**Serum short-chain fatty acids in mice after bilateral renal ischemia-reperfusion versus sham surgery**

Mice underwent bilateral renal ischemia-reperfusion, a standard model of acute kidney injury in which blood flow to both kidneys is clamped and then restored. Control mice had sham surgery. Serum was collected after euthanasia, and acetic, propionic, butyric, isobutyric, valeric, isovaleric and caproic acids were quantified by targeted GC-MS. These short-chain fatty acids come mostly from bacterial fermentation in the gut and reach the blood from the colon.

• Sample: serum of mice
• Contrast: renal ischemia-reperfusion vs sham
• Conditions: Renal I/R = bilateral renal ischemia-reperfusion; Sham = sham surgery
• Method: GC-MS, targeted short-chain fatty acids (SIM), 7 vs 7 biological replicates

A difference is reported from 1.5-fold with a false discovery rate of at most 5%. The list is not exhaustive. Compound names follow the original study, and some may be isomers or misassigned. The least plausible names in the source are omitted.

Of 7 compounds tested, none was higher and 1 lower in “Renal I/R” than in “Sham”.

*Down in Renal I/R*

| Molecule | Fold change | Replicates agreeing |
| --- | --- | --- |
| Valeric acid | 1.7x | 7/7 |

Valeric acid, a minor product of gut bacterial fermentation, was lower in serum after kidney injury.